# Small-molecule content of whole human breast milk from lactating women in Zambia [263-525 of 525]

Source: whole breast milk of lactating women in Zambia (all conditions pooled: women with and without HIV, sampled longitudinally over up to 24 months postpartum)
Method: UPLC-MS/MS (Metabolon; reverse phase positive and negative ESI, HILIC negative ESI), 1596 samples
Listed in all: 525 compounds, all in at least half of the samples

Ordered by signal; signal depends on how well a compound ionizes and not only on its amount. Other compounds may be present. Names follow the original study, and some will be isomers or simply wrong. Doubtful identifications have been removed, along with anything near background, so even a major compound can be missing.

| Metabolite | Found in |
| --- | --- |
| 3-Hydroxyoleic acid (tentative) | 1313/1596 |
| Cer 18:1;O2/16:0 | 1490/1596 |
| N-Acetylglucosamine 1-phosphate | 1370/1596 |
| Catechol sulfate | 1593/1596 |
| LPC 18:2 | 1401/1596 |
| Methionine sulfoxide | 1580/1596 |
| N-Methylproline | 1559/1596 |
| 1-Methylhistidine | 1412/1596 |
| Imidazolelactic acid | 1590/1596 |
| Cer 42:3;O2 (tentative) | 1496/1596 |
| PE 18:0_22:5 (tentative) | 1516/1596 |
| N-Acetylthreonine | 1578/1596 |
| PS 18:0_22:6 (tentative) | 1507/1596 |
| SM 41:2;O2 (tentative) | 1551/1596 |
| SM 18:0;O2/14:0 (tentative) | 1582/1596 |
| PC 18:0_20:3 (tentative) | 1575/1596 |
| Desmosterol | 1311/1596 |
| DG 18:0_20:4 (tentative) | 1451/1596 |
| PS 18:0_20:3 (tentative) | 1437/1596 |
| Cer 18:1;O2/18:0 (tentative) | 1360/1596 |
| 3-Hydroxyoctanoic acid | 1526/1596 |
| MG 17:1 (tentative) | 1319/1596 |
| LPS 18:0 (tentative) | 1559/1596 |
| Sulfate (tentative) | 1596/1596 |
| Glycerophosphoglycerol | 1579/1596 |
| Glycerophosphoserine (tentative) | 1437/1596 |
| LPE 16:0 | 1585/1596 |
| 3-Hydroxyisovalerylcarnitine | 1304/1596 |
| Glucose 6-phosphate | 1501/1596 |
| PE 18:0_22:4 (tentative) | 1544/1596 |
| 3-Methylcytidine | 1534/1596 |
| SM 40:3;O2 (tentative) | 1541/1596 |
| Homocitrulline | 1507/1596 |
| PC P-16:0/18:2 (tentative) | 1585/1596 |
| PI 18:0_18:2 | 1582/1596 |
| PE 16:0_18:0 (tentative) | 1401/1596 |
| Hercynine (tentative) | 1370/1596 |
| SM 37:1;O2 (tentative) | 1563/1596 |
| PE 18:2_18:2 (tentative) | 1555/1596 |
| Succinyladenosine | 1540/1596 |
| Lactosialyltetraose b | 1436/1596 |
| N,N,N-Trimethyl-alanylproline betaine | 1315/1596 |
| LPE 18:0 (tentative) | 1573/1596 |
| Nicotinamide riboside | 1488/1596 |
| 9,10-DiHOME | 1490/1596 |
| N-Acetylalanine | 1596/1596 |
| Ethylmalonic acid | 1495/1596 |
| PE 16:0_20:4 (tentative) | 1560/1596 |
| 3-Amino-2-piperidone | 1581/1596 |
| 3-Aminoisobutyric acid | 1479/1596 |
| 3-Hydroxyhexanoic acid | 1370/1596 |
| LPE P-18:1 (tentative) | 1588/1596 |
| 2-Hydroxylauric acid | 1508/1596 |
| 4-Hydroxyglutamic acid | 1352/1596 |
| 12,13-DiHOME | 1521/1596 |
| Pseudouridine | 1577/1596 |
| HexCer 18:1;O2/16:0 | 1563/1596 |
| PC O-16:0/18:2 (tentative) | 1586/1596 |
| Ergothioneine | 1503/1596 |
| HexCer 18:1;O2/18:0 | 1562/1596 |
| N-Acetylglucosamine 6-phosphate | 1455/1596 |
| Lacto-N-difucohexaose I | 1112/1596 |
| MG 20:2 | 1413/1596 |
| LPI 18:0 | 1587/1596 |
| NMN | 1439/1596 |
| Spermine | 1571/1596 |
| 1-Methylinosine | 1510/1596 |
| LPE P-18:0 (tentative) | 1577/1596 |
| Glutamic acid 5-methyl ester | 1356/1596 |
| PE P-18:0/22:6 (tentative) | 1525/1596 |
| Hypotaurine | 1533/1596 |
| Phenylacetylglutamine | 1554/1596 |
| DG 32:1 (tentative) | 1218/1596 |
| Pyruvic acid | 1135/1596 |
| S-Adenosylmethionine | 1502/1596 |
| Kynurenic acid | 1593/1596 |
| 4-Hydroxyphenyllactic acid | 1569/1596 |
| SM 35:1;O2 | 1542/1596 |
| 4-Methylcatechol sulfate | 1529/1596 |
| LPE 20:4 (tentative) | 1554/1596 |
| 3-Hydroxyisovaleric acid | 1530/1596 |
| 3-Hydroxy-2-oxindole | 1582/1596 |
| LacCer 18:1;O2/22:0 (tentative) | 1434/1596 |
| Cer 38:1;O2 (tentative) | 990/1596 |
| SM 18:2;O2/16:0 or SM 18:1;O2/16:1 (tentative) | 1556/1596 |
| Cholest-4-en-3-one | 1501/1596 |
| Sedoheptulose 7-phosphate | 1339/1596 |
| LPC 18:2 (tentative) | 1322/1596 |
| CAR 4:0;OH | 1423/1596 |
| Guanidoacetic acid | 1577/1596 |
| Homoarginine | 1514/1596 |
| Lactobionic acid | 1524/1596 |
| UDP-N-acetylglucosamine or UDP-N-acetylgalactosamine | 1315/1596 |
| 3-Methyl-2-oxobutanoic acid | 1466/1596 |
| PC 17:0_18:2 (tentative) | 1416/1596 |
| 1,7-Dimethyluric acid | 1172/1596 |
| Phosphoserine | 1288/1596 |
| PE 16:0_16:0 (tentative) | 1425/1596 |
| Cer 32:1;O2 (tentative) | 1381/1596 |
| Phosphocreatine | 1136/1596 |
| N,N-Dimethylalanine | 1052/1596 |
| CAR 8:0 | 1591/1596 |
| 2,3-Dihydroxy-5-methylthio-4-pentenoic acid (tentative) | 1595/1596 |
| Capryloylglycine | 1479/1596 |
| Succinylcarnitine | 1544/1596 |
| 4-Pyridoxic acid | 1540/1596 |
| PC 18:0_22:6 | 1484/1596 |
| Erythritol | 1348/1596 |
| LPC 16:0 (tentative) | 1358/1596 |
| 3-Hydroxybutyric acid | 1115/1596 |
| Guanosine | 1403/1596 |
| 1-Methyl-4-imidazoleacetic acid | 1564/1596 |
| LPE 18:1 (tentative) | 1453/1596 |
| Lewis X trisaccharide | 1046/1596 |
| Azelaic acid | 1229/1596 |
| Indoxyl sulfate | 1575/1596 |
| FA 11:1 | 1209/1596 |
| N2,N2-Dimethylguanosine | 1531/1596 |
| PE P-18:1/22:6 (tentative) | 1421/1596 |
| UMP | 1304/1596 |
| PC P-16:0/16:0 (tentative) | 1449/1596 |
| PC O-16:0/16:0 (tentative) | 1362/1596 |
| MG 20:2 (tentative) | 1388/1596 |
| Ribose | 1049/1596 |
| SM 18:2;O2/24:2 (tentative) | 1209/1596 |
| Tartronic acid | 1522/1596 |
| Salicyluric acid | 1542/1596 |
| LPC 18:1 | 1395/1596 |
| Isoxanthopterin | 1475/1596 |
| Orotidine | 1324/1596 |
| Heptanoic acid | 1391/1596 |
| Methionine sulfone | 1414/1596 |
| PI 18:0_20:4 | 1315/1596 |
| PI 18:0_18:1 (tentative) | 1448/1596 |
| PC O-18:1/18:2 (tentative) | 1358/1596 |
| DG 14:0_16:0 | 1049/1596 |
| PE P-18:0/22:5 (tentative) | 1293/1596 |
| PC 15:0_16:0 (tentative) | 1316/1596 |
| SM 33:1;O2 (tentative) | 1408/1596 |
| LacCer 18:1;O2/20:0 (tentative) | 1194/1596 |
| PC 16:0_22:6 | 1355/1596 |
| LPE 22:6 (tentative) | 1264/1596 |
| 2'-O-Methylcytidine | 1473/1596 |
| gamma-Tocotrienol | 1175/1596 |
| Adenine | 1565/1596 |
| N-Acetylglutamic acid | 1417/1596 |
| PE 16:0_16:1 (tentative) | 1303/1596 |
| N-Acetylhistidine | 1573/1596 |
| DG 16:0_16:0 (tentative) | 959/1596 |
| LPI 16:0 | 1139/1596 |
| N6-Carbamoylthreonyladenosine | 1594/1596 |
| Biliverdin | 1318/1596 |
| DG 18:3_18:3 (tentative) | 1027/1596 |
| Dihydrouridine | 1371/1596 |
| Mannose 6-phosphate | 1229/1596 |
| Sphingosine | 1575/1596 |
| Bilirubin | 1368/1596 |
| N6,N6,N6-Trimethyllysine | 1571/1596 |
| LacCer 18:1;O2/16:0 | 1287/1596 |
| N1-Methyl-2-pyridone-5-carboxamide | 1474/1596 |
| Pyridoxamine | 1232/1596 |
| 1-Methyluric acid | 1177/1596 |
| PS 18:0_22:4 (tentative) | 941/1596 |
| PC 38:2 (tentative) | 1061/1596 |
| NAD+ | 1496/1596 |
| Cysteinylglycine disulfide | 1334/1596 |
| PC P-16:0/18:1 (tentative) | 1335/1596 |
| Dihydroxyacetone phosphate | 1392/1596 |
| LPS 18:2 (tentative) | 1105/1596 |
| N-Acetylputrescine | 1537/1596 |
| Dimethyl sulfone | 1216/1596 |
| PE 18:1_22:6 (tentative) | 1201/1596 |
| 2-Hydroxydecanoic acid | 1233/1596 |
| PC O-18:0/18:2 (tentative) | 1182/1596 |
| Carboxyethyl-GABA | 1338/1596 |
| PE 16:0_22:6 (tentative) | 1223/1596 |
| alpha-Tocotrienol | 1063/1596 |
| 3-Hydroxyisobutyric acid | 885/1596 |
| 2,4-Dihydroxybutanoic acid | 834/1596 |
| PS 18:0_20:4 | 1030/1596 |
| Allantoin | 1308/1596 |
| UDP-glucuronic acid | 963/1596 |
| Thiamine | 1191/1596 |
| beta-Citrylglutamic acid | 1378/1596 |
| LacCer 18:1;O2/18:0 (tentative) | 955/1596 |
| LacCer 18:1;O2/24:1 (tentative) | 931/1596 |
| Cer 40:2;O2 (tentative) | 853/1596 |
| Hydroxyasparagine (tentative) | 1451/1596 |
| 3-Hydroxyhippuric acid | 1317/1596 |
| 3-Hydroxypyridine sulfate | 1317/1596 |
| 1-Methyl-5-imidazolelactic acid | 1340/1596 |
| PC 18:2_20:4 (tentative) | 1135/1596 |
| AICAR | 992/1596 |
| Imidazolepropionic acid | 1167/1596 |
| Hydroxytrimethyllysine (tentative) | 1481/1596 |
| Pi-Methylimidazoleacetic acid | 1370/1596 |
| N-Acetylarginine | 1453/1596 |
| 1-Ribosylimidazoleacetic acid (tentative) | 1353/1596 |
| Retinol | 1325/1596 |
| FA 12:2 (tentative) | 1074/1596 |
| PC O-16:0/20:4 (tentative) | 1089/1596 |
| PC P-16:0/20:4 (tentative) | 1093/1596 |
| 4-Guanidinobutanoic acid | 1147/1596 |
| 3-S-Cysteinyl-2-methylpropanoic acid (tentative) | 885/1596 |
| Galactose 1-phosphate | 1011/1596 |
| Pro-Pro | 1161/1596 |
| MG 22:6 (tentative) | 1006/1596 |
| GMP | 1167/1596 |
| C-Glycosyltryptophan | 1278/1596 |
| Inosine | 1387/1596 |
| Sphinganine | 1478/1596 |
| N1-Acetylspermidine | 1113/1596 |
| SM 18:1;O2/16:0;O (tentative) | 946/1596 |
| Cer 18:0;O2/16:0 | 1006/1596 |
| LPE 20:3 (tentative) | 997/1596 |
| N-Acetylglutamine | 1272/1596 |
| PC 18:0_22:5 (tentative) | 859/1596 |
| Cinnamoylglycine | 944/1596 |
| delta-Tocopherol | 925/1596 |
| PI 16:0_18:1 (tentative) | 900/1596 |
| S-Adenosylhomocysteine | 1463/1596 |
| 3-Methoxytyrosine | 1128/1596 |
| cis-3,4-Methyleneheptanoylcarnitine | 972/1596 |
| Guaiacol sulfate | 1277/1596 |
| CAR 6:0;OH | 872/1596 |
| N6-Methyllysine | 1200/1596 |
| Argininic acid (tentative) | 1077/1596 |
| CAR 3:0;DC | 1217/1596 |
| Cholesterol sulfate | 878/1596 |
| Cytosine | 1437/1596 |
| gamma-Glu-Gln | 918/1596 |
| N6-Carboxymethyllysine | 1401/1596 |
| LPE 20:1 (tentative) | 846/1596 |
| Xanthine | 1132/1596 |
| UDP-glucose or UDP-galactose | 846/1596 |
| Bilirubin (tentative) | 1104/1596 |
| 6'-Sialyl-N-acetyllactosamine | 952/1596 |
| 3-(3-Amino-3-carboxypropyl)uridine (tentative) | 1424/1596 |
| Pro-Hyp | 971/1596 |
| LPE P-18:2 (tentative) | 1104/1596 |
| Tiglylcarnitine | 1029/1596 |
| Dehydroepiandrosterone sulfate | 1017/1596 |
| 4-Hydroxyhippuric acid | 1102/1596 |
| gamma-Glu-Thr | 1010/1596 |
| 1-Methylnicotinamide | 942/1596 |
| Cysteine | 1115/1596 |
| SPB 16:1;O2 (tentative) | 1182/1596 |
| Fructoselysine | 1127/1596 |
| Cystathionine | 910/1596 |
| Pyrraline | 877/1596 |
| N-Acetylmethionine | 1135/1596 |
| 4-Vinylphenol sulfate | 888/1596 |
| LPC 14:0 | 848/1596 |
| Uracil | 977/1596 |
| Cyclo(His-Pro) | 955/1596 |
| Cyclo(Pro-Val) | 1008/1596 |
| CAR 10:0 | 905/1596 |
| 2-Oxoarginine (tentative) | 901/1596 |
| 5-Hydroxylysine | 871/1596 |
| N-Formylmethionine | 1080/1596 |
| N6-Methyladenosine | 840/1596 |
| Deoxycytidine | 920/1596 |
| 5-Methyluridine | 801/1596 |